TG 18:0_18:1_20:3

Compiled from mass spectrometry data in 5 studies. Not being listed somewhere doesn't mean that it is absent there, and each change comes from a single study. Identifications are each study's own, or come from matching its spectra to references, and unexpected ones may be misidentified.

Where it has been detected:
liver (Mus musculus) | 2 studies
blood plasma (Homo sapiens) | 1 study
blood serum (Homo sapiens) | 1 study
blood plasma (Mus musculus) | 1 study